# PE 16:0_18:1

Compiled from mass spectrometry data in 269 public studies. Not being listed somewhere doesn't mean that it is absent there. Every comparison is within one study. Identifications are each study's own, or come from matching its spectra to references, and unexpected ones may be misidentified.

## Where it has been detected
blood plasma (Homo sapiens); 16 studies
blood serum (Homo sapiens); 15 studies
blood serum (Mus musculus); 15 studies
liver (Mus musculus); 11 studies
brain (Mus musculus); 7 studies
feces (Homo sapiens); 6 studies
heart (Mus musculus); 5 studies
breast milk (Homo sapiens); 4 studies
gastrocnemius muscle (Mus musculus); 4 studies
feces (Mus musculus); 4 studies
colon contents (Mus musculus); 4 studies
blood plasma (Mus musculus); 4 studies
cultured cells (Candida albicans); 3 studies
cerebral cortex (Mus musculus); 3 studies
cecal contents (Mus musculus); 3 studies
blood serum (Rattus norvegicus); 3 studies
CHO-K1 cells (Cricetulus griseus); 2 studies
head (Drosophila melanogaster); 2 studies
liver (Eleutheronema tetradactylum); 2 studies
HCT116 cells (Homo sapiens); 2 studies
colorectal tumor (Homo sapiens); 2 studies
HepG2 cells (Homo sapiens); 2 studies
seminal plasma (Homo sapiens); 2 studies
MDA-MB-231 cells (Homo sapiens); 2 studies
striatum (Mus musculus); 2 studies
tumor-associated macrophages (Mus musculus); 2 studies
quadriceps muscle (Mus musculus); 2 studies
grain (Oryza sativa); 2 studies
cultured cells (Pseudomonas aeruginosa); 2 studies
liver (Rattus norvegicus); 2 studies
cecal content (Rattus norvegicus); 2 studies
blood serum (Sus scrofa); 2 studies
cultured cells (Acidithiobacillus ferrooxidans); 1 study
leaf (Amaranthus caudatus); 1 study
seed (Amaranthus caudatus); 1 study
leaf (Amaranthus cruentus); 1 study
seed (Amaranthus cruentus); 1 study
leaf (Amaranthus hypochondriacus); 1 study
seed (Amaranthus hypochondriacus); 1 study
skin (Anas platyrhynchos); 1 study
embryo (Anopheles gambiae); 1 study
liver (Aquarana catesbeiana); 1 study
shoot (Arabidopsis thaliana); 1 study
coelomic fluid (Azumapecten farreri); 1 study
taproot (Beta vulgaris); 1 study
wing (Bombyx mori); 1 study
milk (Bos taurus); 1 study
colostrum (Bos taurus); 1 study
blood serum (Bos taurus); 1 study
whole organism (Caenorhabditis elegans); 1 study
seed (Camellia weiningensis); 1 study
cultured cells (Candida glabrata); 1 study
blood plasma (Canis lupus familiaris); 1 study
lung (Canis lupus familiaris); 1 study
lung (Canis lupus familiaris with Toxocara canis); 1 study
blood serum (Capra hircus); 1 study
seed (Coffea arabica); 1 study
CHO-K1 GS cells (Cricetulus griseus); 1 study
CHO-S cells (Cricetulus griseus); 1 study
CHO DG44 cells (Cricetulus griseus); 1 study
CHO-DXB11 cells (Cricetulus griseus); 1 study
kidney marrow (Danio rerio); 1 study
whole adult (Drosophila melanogaster); 1 study
whole body (Drosophila melanogaster); 1 study
brain (Eleutheronema tetradactylum); 1 study
intestine (Eleutheronema tetradactylum); 1 study
cultured cells (Escherichia coli); 1 study
feces (Felis catus); 1 study
cecal contents (Gallus gallus); 1 study
subcutaneous adipose tissue (Gallus gallus domesticus); 1 study
mycelium (Glomerella cingulata); 1 study
peripheral blood mononuclear cells (Homo sapiens); 1 study
HEK293 cells (Homo sapiens); 1 study
HONE-1 cells (Homo sapiens); 1 study
HL-60 cells (Homo sapiens); 1 study
CEM-T4 cells (Homo sapiens); 1 study
Jurkat cells (Homo sapiens); 1 study
MOLT-4 cells (Homo sapiens); 1 study
ED cells (Homo sapiens); 1 study
MT-4 cells (Homo sapiens); 1 study
TL-Om1 cells (Homo sapiens); 1 study
myometrium (Homo sapiens); 1 study
nasal lavage fluid (Homo sapiens); 1 study
HEK293T cells (Homo sapiens); 1 study
Huh7 cells (Homo sapiens); 1 study
iPSC-derived brain organoids (Homo sapiens); 1 study
colostrum (Homo sapiens); 1 study
A549 cells (Homo sapiens); 1 study
breast cancer xenograft (Homo sapiens with Mus musculus); 1 study
breast cancer xenograft (Homo sapiens with Mus musculus with Gallus gallus); 1 study
AGS cells (Homo sapiens); 1 study
NCI-H460 cells (Homo sapiens); 1 study
HEC-1-B cells (Homo sapiens); 1 study
left atrial appendage (Homo sapiens); 1 study
SK-OV-3 cells (Homo sapiens); 1 study
tear fluid (Homo sapiens); 1 study
N/TERT-1 cells (Homo sapiens); 1 study
786-O xenograft tumor (Homo sapiens with Mus musculus); 1 study
glioma cells (Homo sapiens); 1 study
Hep3B cells (Homo sapiens); 1 study
cortical organoids (Homo sapiens); 1 study
SH-SY5Y cells (Homo sapiens); 1 study
gastric cancer cell lines (Homo sapiens); 1 study
breast (Homo sapiens); 1 study
bronchial epithelial lining fluid (Homo sapiens); 1 study
sputum (Homo sapiens); 1 study
Ramos cells (Homo sapiens); 1 study
saliva (Homo sapiens); 1 study
urine (Homo sapiens); 1 study
B cells (Homo sapiens with Human gammaherpesvirus 4); 1 study
PC-3M cells (Homo sapiens); 1 study
skin (Homo sapiens); 1 study
patient-derived xenograft tumor (Homo sapiens with Mus musculus); 1 study
breast tumor (Homo sapiens); 1 study
leukocytes (Homo sapiens); 1 study
HepaRG cells (Homo sapiens); 1 study
red blood cells (Homo sapiens); 1 study
gingiva (Homo sapiens); 1 study
meningioma (Homo sapiens); 1 study
semen (Homo sapiens); 1 study
MCF-7 cells (Homo sapiens); 1 study
glioblastoma xenograft (Homo sapiens with Mus musculus); 1 study
OVCAR-8 cells (Homo sapiens); 1 study
786-O cells (Homo sapiens); 1 study
corpus callosum (Homo sapiens); 1 study
PANC-1 cells (Homo sapiens); 1 study
SW1990 cells (Homo sapiens); 1 study
pancreas (Homo sapiens); 1 study
Panc 10.05 cells (Homo sapiens); 1 study
breast cancer cell lines (Homo sapiens); 1 study
ISE6 cells (Ixodes scapularis); 1 study
ISE6 cells (Ixodes scapularis with Anaplasma phagocytophilum); 1 study
ISE6 cells (Ixodes scapularis with Borrelia burgdorferi); 1 study
ISE6 cells (Ixodes scapularis with Rickettsia buchneri); 1 study
cultured cells (Klebsiella pneumoniae); 1 study
cultured cells (Komagataella phaffii); 1 study
larva (Lysiphlebia japonica); 1 study
pupa (Lysiphlebia japonica); 1 study
hepatopancreas (Macrobrachium rosenbergii); 1 study
root (Medicago sativa); 1 study
bone marrow-derived dendritic cells (Mus musculus); 1 study
feces (Mus musculus with Romboutsia ilealis); 1 study
EO771 cells (Mus musculus); 1 study
cancer-associated adipocytes (Mus musculus); 1 study
sperm (Mus musculus); 1 study
bone marrow-derived osteoclasts (Mus musculus); 1 study
RAW264.7 cells (Mus musculus); 1 study
medial prefrontal cortex (Mus musculus); 1 study
skin wound (Mus musculus); 1 study
spleen B cells (Mus musculus); 1 study
4T1 tumor (Mus musculus); 1 study
skin (Mus musculus); 1 study
inguinal white adipose tissue (Mus musculus); 1 study
tear fluid (Mus musculus); 1 study
MSIE cells (Mus musculus); 1 study
colon (Mus musculus); 1 study
C2C12 cells (Mus musculus); 1 study
hepatocytes (Mus musculus); 1 study
milk (Mus musculus); 1 study
colorectal tumor (Mus musculus); 1 study
colon contents (Mus musculus with Toxoplasma gondii); 1 study
subcutaneous adipose tissue (Mus musculus); 1 study
lung (Mus musculus); 1 study
renal proximal tubule cells (Mus musculus); 1 study
lens (Mus musculus); 1 study
lens fiber cells (Mus musculus); 1 study
epididymal white adipose tissue (Mus musculus); 1 study
skeletal muscle (Mus musculus); 1 study
visceral white adipose tissue (Mus musculus); 1 study
CD8-positive T cells (Mus musculus); 1 study
embryonic stem cells (Mus musculus); 1 study
prostate (Mus musculus); 1 study
placenta (Mus musculus); 1 study
fetal serum (Mus musculus); 1 study
kidney (Mus musculus); 1 study
embryonic fibroblasts (Mus musculus); 1 study
testis (Mus musculus); 1 study
bone marrow-derived megakaryocytes (Mus musculus); 1 study
megakaryocytes (Mus musculus); 1 study
bone marrow-derived macrophages (Mus musculus); 1 study
retina (Mus musculus); 1 study
colon contents (Mus musculus with Trichinella spiralis); 1 study
hippocampus (Mus musculus); 1 study
cultured cells (Mycobacterium smegmatis); 1 study
cultured cells (Mycolicibacterium smegmatis); 1 study
longissimus dorsi muscle (Ovis aries); 1 study
skeletal muscle satellite cells (Ovis aries); 1 study
left ventricle (Papio anubis); 1 study
mycelium (Penicillium italicum); 1 study
blood plasma (Rattus norvegicus); 1 study
INS-1 cells (Rattus norvegicus); 1 study
cardiomyocytes (Rattus norvegicus); 1 study
CTX TNA2 cells (Rattus norvegicus); 1 study
cultured cells (Saccharomyces cerevisiae); 1 study
cultured cells (Salmonella enterica); 1 study
oocytes (Sus scrofa); 1 study
backfat (Sus scrofa); 1 study
milk (Sus scrofa); 1 study
heart (Sus scrofa); 1 study
liver (Sus scrofa); 1 study
larva (Tenebrio molitor); 1 study
bloodstream form (Trypanosoma brucei); 1 study
blubber (Tursiops truncatus); 1 study
leaf (Vitis vinifera); 1 study
berry (Vitis vinifera); 1 study
soil (microbial community); 1 study
supragingival dental plaque (microbial community with Homo sapiens); 1 study

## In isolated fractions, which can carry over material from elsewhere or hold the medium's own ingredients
cultured cells, membranes (Akkermansia muciniphila); 1 study
flight muscle, mitochondria (Drosophila melanogaster); 1 study
cultured cells, membranes (Escherichia coli); 1 study
cultured cells, membranes (Fusobacterium nucleatum); 1 study
fruit, extracellular vesicles (Hippophae rhamnoides); 1 study
Huh7 cells, Golgi apparatus (Homo sapiens); 1 study
PANC-1 cells, culture medium (Homo sapiens); 1 study
adipocytes, culture medium (Homo sapiens); 1 study
brain, synaptic junctions (Mus musculus); 1 study
brain, crude synaptosomal fraction (Rattus norvegicus); 1 study
brain, synaptosomes (Rattus norvegicus); 1 study
brain, synaptic junctions (Rattus norvegicus); 1 study

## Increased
citrate blood plasma from adults | critical vs non-critical COVID-19 | 2.1-fold (n=18)
human EDTA blood plasma from adults in HLA-identical sibling stem cell transplant pairs | transplant recipients without GVHD (day 90) vs healthy sibling donors | 1.6-fold (n=30)
human EDTA blood plasma from adults in HLA-identical sibling stem cell transplant pairs | transplant recipients at acute GVHD onset vs healthy sibling donors | 2-fold (n=26)
blood serum of male mice on a 60% high-fat diet | Wumei Wan 17 g/kg (10 weeks) vs water, ApcMin/+ on a high-fat diet | 2.1-fold (n=6)
serum of postmenopausal women | estrogen-only hormone therapy vs no hormone use | 1.7-fold (n=332)
serum of postmenopausal women | estrogen plus progestin hormone therapy vs no hormone use | 1.5-fold (n=337)
serum of adult COVID-19 patients without major comorbidities | critical vs asymptomatic COVID-19 | 1.7-fold (n=5)
serum of adult COVID-19 patients without major comorbidities | fatal vs asymptomatic COVID-19 | 4.1-fold (n=16)
blood serum of 87-week-old female C57BL/6J mice | calorie restriction (fasted overnight) vs ad libitum feeding (not fasted) | 2.2-fold (n=8)
megakaryocytes differentiated in culture with thrombopoietin from bone marrow cells of C57BL/6J mice | day 3 vs day 1 of megakaryocyte differentiation | 4.1-fold (n=3)
megakaryocytes differentiated in culture with thrombopoietin from bone marrow cells of C57BL/6J mice | day 7 vs day 1 of megakaryocyte differentiation | 3.9-fold (n=3)
splenic CD8+ T cells from 8-week-old C57BL/6J mice, cultured in vitro | 24 h activation vs naive (0 h) | 1.9-fold (n=3)
splenic CD8+ T cells from 8-week-old C57BL/6J mice, cultured in vitro | 48 h activation vs naive (0 h) | 4-fold (n=3)
splenic CD8+ T cells from 8-week-old C57BL/6J mice, cultured in vitro | 96 h after activation vs naive (0 h) | 2.4-fold (n=3)
splenic CD8+ T cells from 8-week-old C57BL/6J mice, cultured in vitro | 12 h activation vs naive (0 h) | 1.6-fold (n=3)
cecal content of 7-week-old female C57BL/6 mice | Charles River (hyperparasitemia-susceptible) vs Jackson (resistant) vendor mice | 2.3-fold (n=6)
cecal content of 7-week-old female C57BL/6 mice | Envigo (hyperparasitemia-susceptible) vs Jackson (resistant) vendor mice | 2.9-fold (n=6)
colorectal tumours of AOM/DSS-treated female C57BL/6J mice | Faecalibacterium prausnitzii plus Peptostreptococcus stomatis vs no bacterial intervention | 4.7-fold (n=3)
Candida glabrata cells incubated in DMEM | ASN2 deletion vs wild type, both 3 h in DMEM | 2-fold (n=6)
human nasopharyngeal carcinoma HONE-1 cells | IDH1 overexpression vs empty vector | 3-fold (n=6)
leaves of field-grown Vitis vinifera 'Malvasia Fina' vines | esca scorched leaves vs healthy vines | 1.6-fold (n=6)
leaves of field-grown Vitis vinifera 'Malvasia Fina' vines | esca scorched vs chlorotic leaves | 1.7-fold (n=6)
liver of female mice fed a high-fat, high-fructose, cholesterol-rich diet | hepatocyte PGC-1α4 overexpression vs Alb-Cre control, females on MASLD diet | 2-fold (n=10)
liver of male mice fed a high-fat, high-fructose, cholesterol-rich diet | hepatocyte PGC-1α4 overexpression vs Alb-Cre control, males on MASLD diet | 1.8-fold (n=11)
megakaryocytes from bone marrow of C57BL/6J mice | day 7 thrombopoietin culture vs freshly isolated day 0 | 2.9-fold (n=3)
pancreatic tissue from patients with pancreatic ductal adenocarcinoma | PDAC tumor vs non-tumor pancreatic tissue | 1.7-fold (n=33)
skin biopsies from the lower leg of older human adults | acute wound edge day 7 vs unwounded skin | 1.7-fold (n=13)
wings of Bombyx mori pupae at stage P3 | ApoD2 knockout vs wild type | 1.7-fold (n=4)

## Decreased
blood serum of 24-week-old FVB mice | high-fat diet vs control diet, both wild type | 2-fold (n=6)
colon contents of male C57BL/6 mice | Trichinella spiralis infection (8 dpi) vs uninfected | 3-fold (n=6)
feces of female C57BL/6J mice | antibiotic treatment vs untreated | 3-fold (n=8)
leaves of 2-month-old greenhouse-grown Amaranthus caudatus plants | cultivar Emerald Tassels vs Coral Fountain | 1.5-fold (n=3)
leaves of 2-month-old greenhouse-grown Amaranthus cruentus plants | cultivar Hopi Red Dye vs Golden Giant | 3.4-fold (n=3)
liver of young male C57BL/6J mice | 30% inulin fiber diet vs regular diet | 3.4-fold (n=5)
liver of mice | methionine-choline deficient diet vs control diet | 2.8-fold (n=6)
megakaryocytes from bone marrow of C57BL/6J mice | FSG67 vs DMSO vehicle, both 7 days with thrombopoietin | 2.3-fold (n=3)
megakaryocytes from bone marrow of C57BL/6J mice | Triacsin C vs DMSO vehicle, both 7 days with thrombopoietin | 2.9-fold (n=3)
whole bodies of the parasitoid wasp Lysiphlebia japonica dissected from cotton-melon aphids | pupae vs 3-day-old larvae | 1.8-fold (n=6)
taproots of greenhouse-grown sugarbeet (Beta vulgaris) plants | 40 d storage at 12 °C vs at harvest | 1.6-fold (n=6)
taproots of greenhouse-grown sugarbeet (Beta vulgaris) plants | storage at 12 °C vs 5 °C, both for 40 d | 2.1-fold (n=6)
taproots of greenhouse-grown sugarbeet (Beta vulgaris) plants | storage at 12 °C vs 5 °C, both for 120 d | 2-fold (n=6)